**Root metabolites of two alfalfa (Medicago sativa) cultivars across drought and rewatering, positive-mode LC-MS**

Seedlings of the drought-resistant alfalfa cultivar WL168 and the drought-sensitive cultivar Ganon 3 were sampled under four conditions. These were well-watered control, 7 days of drought (12-15% soil relative water content), and 1 day or 5 days of rewatering after the drought. Root extracts were profiled by untargeted reverse-phase UPLC-QTOF mass spectrometry in positive ion mode.

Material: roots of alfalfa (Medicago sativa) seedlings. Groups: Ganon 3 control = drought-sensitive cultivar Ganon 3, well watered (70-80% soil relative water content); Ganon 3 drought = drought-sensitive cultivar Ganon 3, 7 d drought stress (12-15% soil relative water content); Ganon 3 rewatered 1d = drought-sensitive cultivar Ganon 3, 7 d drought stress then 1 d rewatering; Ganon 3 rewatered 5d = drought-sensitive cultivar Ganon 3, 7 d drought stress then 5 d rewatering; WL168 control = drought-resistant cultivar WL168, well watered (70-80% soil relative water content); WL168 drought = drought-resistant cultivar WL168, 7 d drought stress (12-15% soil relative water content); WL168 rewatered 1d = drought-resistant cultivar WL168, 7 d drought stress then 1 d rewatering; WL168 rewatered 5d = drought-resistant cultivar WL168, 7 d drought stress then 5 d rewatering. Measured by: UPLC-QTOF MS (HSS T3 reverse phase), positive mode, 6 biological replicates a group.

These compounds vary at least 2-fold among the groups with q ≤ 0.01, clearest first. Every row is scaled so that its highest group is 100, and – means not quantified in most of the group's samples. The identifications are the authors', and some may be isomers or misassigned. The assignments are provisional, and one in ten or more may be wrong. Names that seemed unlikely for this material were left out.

| Compound | Ganon 3 control | Ganon 3 drought | Ganon 3 rewatered 1d | Ganon 3 rewatered 5d | WL168 control | WL168 drought | WL168 rewatered 1d | WL168 rewatered 5d |
| --- | --- | --- | --- | --- | --- | --- | --- | --- |
| Pipecolic acid | 4 | 78 | 94 | 52 | 15 | 100 | 94 | 18 |
| Pyroglutamic acid | 5 | 17 | 100 | 17 | 8 | 11 | 62 | 10 |
| Formononetin 7-O-(6-O-malonyl-beta-glucoside) | 5 | 4 | 72 | 64 | 43 | 23 | 100 | 67 |
| Ononin | 38 | 7 | 64 | 49 | 17 | 39 | 100 | 50 |
| Hypoxanthine | 21 | 100 | 34 | 36 | 22 | 37 | 31 | 22 |
| Medicarpin | 26 | 14 | 100 | 86 | 53 | 51 | 56 | 67 |
| Isoleucine | 11 | 17 | 17 | 22 | 92 | 55 | 32 | 100 |
| Liquiritigenin | 40 | 25 | 91 | 22 | 43 | 8 | 100 | 41 |
| LPE 18:2 | 39 | 19 | 74 | 62 | 100 | 14 | 60 | 44 |
| Guanine | 53 | 100 | 47 | 57 | 79 | 74 | 42 | 50 |
| Coumestrol | 33 | 22 | 34 | 32 | 100 | 23 | 41 | 57 |
| Vanillic acid | 62 | 38 | 55 | 68 | 100 | 44 | 51 | 54 |
| LPC 18:1 | 23 | 100 | 96 | 21 | 50 | 61 | 44 | 39 |
| LPC 18:3 | 60 | 59 | 39 | 17 | 100 | 48 | 53 | 98 |
| 9-OxoODE | 63 | 100 | 64 | 41 | 70 | 77 | 60 | 43 |
| Medicocarpin | 100 | 46 | 74 | 62 | 51 | 44 | 61 | 50 |
| Stigmasterol | 62 | 89 | 74 | 73 | 61 | 100 | 90 | 29 |
| MG 18:2 | 51 | 70 | 61 | 50 | 100 | 67 | 61 | 40 |

Pipecolic acid is low in well-watered roots of both cultivars and high during drought and after 1 day of rewatering. In WL168 it falls back by day 5 of rewatering. The isoflavonoid conjugates formononetin malonylglucoside and ononin reach their highest levels 1 day after rewatering in both cultivars. Hypoxanthine peaks in drought-stressed Ganon 3.